== Metabolites of an anaerobic microbial community from a sulfate-amended microcosm without plastic (LC-MS, negative mode) ==

Anaerobic microcosms were run for 120 days with 30 mmol/L sulfate to support sulfate-reducing bacteria, but no microplastic was added. Microbial cells were collected from the microcosm and extracted with methanol/acetonitrile for untargeted reversed-phase LC-MS. This no-plastic community is the baseline for microcosms in which polyethylene or polylactic acid particles were colonized.

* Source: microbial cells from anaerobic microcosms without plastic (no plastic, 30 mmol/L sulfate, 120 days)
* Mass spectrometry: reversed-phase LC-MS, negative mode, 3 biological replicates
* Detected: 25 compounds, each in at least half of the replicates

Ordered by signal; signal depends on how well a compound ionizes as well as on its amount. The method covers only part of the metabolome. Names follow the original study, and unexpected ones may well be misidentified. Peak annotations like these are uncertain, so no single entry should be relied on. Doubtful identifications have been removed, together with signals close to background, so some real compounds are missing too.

* Inosine
* Benzoic acid
* Ketoleucine
* Uridine
* Guanosine
* Succinic acid
* Pyruvic acid
* Deoxyguanosine
* PG 16:0_18:1
* LPG 16:0
* 1,6-Anhydro-N-acetylmuramic acid
* LPE 16:0
* LPE 18:1
* 3-Hydroxyhexadecanoic acid
* Alanine
* PG 32:0
* LPG 18:1
* 2-Hydroxybutyric acid
* 3-Hydroxybutyric acid
* Xanthine
* LPE 15:0
* LPE 17:0
* Phenylalanine
* Pro-Leu
* Xanthosine

Nucleosides (inosine, uridine, guanosine) and small organic acids such as succinate, pyruvate and ketoleucine lead the list, alongside bacterial phosphatidylglycerol and lysophospholipid species. 1,6-Anhydro-N-acetylmuramic acid is a peptidoglycan recycling product, consistent with bacterial cell-wall turnover. Benzoic acid may reflect anaerobic aromatic metabolism, but it can also come from background sources.